**Leaf metabolites of northern Kandelia obovata after recovery to 4 °C versus at -4 °C freezing (negative mode)**

Seedlings of the Zhejiang population of the mangrove Kandelia obovata were frozen at -4 °C during a simulated cold wave and then warmed back through 0 °C to 4 °C. This comparison contrasts leaves at the 4 °C recovery stage with leaves taken at the freezing stage. The study links this population's survival to changes during recovery rather than during freezing itself.

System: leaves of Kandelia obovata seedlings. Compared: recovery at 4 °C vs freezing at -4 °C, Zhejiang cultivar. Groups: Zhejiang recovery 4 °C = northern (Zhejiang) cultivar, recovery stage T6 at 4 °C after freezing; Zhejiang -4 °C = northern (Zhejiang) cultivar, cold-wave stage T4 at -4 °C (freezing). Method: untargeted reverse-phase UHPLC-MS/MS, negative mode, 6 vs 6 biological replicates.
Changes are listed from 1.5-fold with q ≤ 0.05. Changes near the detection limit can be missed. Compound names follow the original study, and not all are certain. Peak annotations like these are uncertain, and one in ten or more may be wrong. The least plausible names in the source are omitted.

Of 58 compounds tested, 6 were higher and 1 lower in “Zhejiang recovery 4 °C” than in “Zhejiang -4 °C”.

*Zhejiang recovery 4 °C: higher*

| compound | fold change | replicates agreeing |
| --- | --- | --- |
| Azelaic acid | 4.1x | 6/6 |
| LPE 18:2 | 3.3x | 6/6 |
| LPE 18:3 | 3.1x | 6/6 |
| 9,10,13-TriHOME | 2.9x | 6/6 |
| LPE 16:0 | 2.2x | 6/6 |
| LPI 18:2 | 2.1x | 6/6 |

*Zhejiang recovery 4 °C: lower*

| molecule | fold change | replicates agreeing |
| --- | --- | --- |
| Glutamine | 8x | 6/6 |

Azelaic acid, lysophosphatidylethanolamines, LPI 18:2 and the oxylipin 9,10,13-TriHOME keep rising after freezing and are 2- to 4-fold higher at recovery. Glutamine falls about 8-fold over the same interval.